Title: Negative-mode metabolites of the whole planktonic community from Lake Taihu at 2:00 during a Microcystis bloom

Surface water (top 20 cm) from Meiliang Bay of Lake Taihu, a large shallow freshwater lake in China, was sampled at 2:00 during a summer bloom of the cyanobacterium Microcystis aeruginosa. Water was passed through 0.7 µm glass-fibre filters, which keep bacteria, cyanobacteria, algae and other particles, and the retained material was extracted for untargeted LC-MS in negative ion mode.

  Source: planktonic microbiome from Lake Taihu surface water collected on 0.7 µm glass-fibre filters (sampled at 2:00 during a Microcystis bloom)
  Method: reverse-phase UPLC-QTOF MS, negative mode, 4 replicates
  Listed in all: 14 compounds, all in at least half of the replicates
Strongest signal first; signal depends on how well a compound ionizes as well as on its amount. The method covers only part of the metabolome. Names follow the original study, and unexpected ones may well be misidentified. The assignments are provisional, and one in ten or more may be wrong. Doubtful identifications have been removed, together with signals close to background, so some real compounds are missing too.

rank	compound	seen_in
1	LPE 16:1	4/4
2	LPE 18:2	4/4
3	Glutamic acid	4/4
4	N-Acetylglutamic acid	4/4
5	Citric acid	4/4
6	2-Isopropylmalic acid	4/4
7	5'-Methylthioadenosine	4/4
8	Tryptophan	4/4
9	Aspartic acid	4/4
10	Myristic acid	4/4
11	Riboflavin	4/4
12	Succinic acid	4/4
13	Glu-Ala	4/4
14	ADP	2/4

Two lysophosphatidylethanolamines, LPE 16:1 and LPE 18:2, give the strongest signals, ahead of glutamate, N-acetylglutamate and citrate. The filter retains the whole particulate community and detritus, so this profile mixes many organisms and is not specific to Microcystis.